4-Acetylphenol sulfate

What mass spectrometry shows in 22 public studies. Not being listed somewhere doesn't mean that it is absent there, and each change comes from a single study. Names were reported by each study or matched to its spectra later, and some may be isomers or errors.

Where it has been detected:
- blood plasma (Homo sapiens)	12 studies
- blood serum (Homo sapiens)	5 studies
- urine (Homo sapiens)	3 studies
- blood serum (Mus musculus)	2 studies
- fetal serum (Mus musculus)	1 study
- blood serum (Rattus norvegicus)	1 study
- blood serum (Sus scrofa)	1 study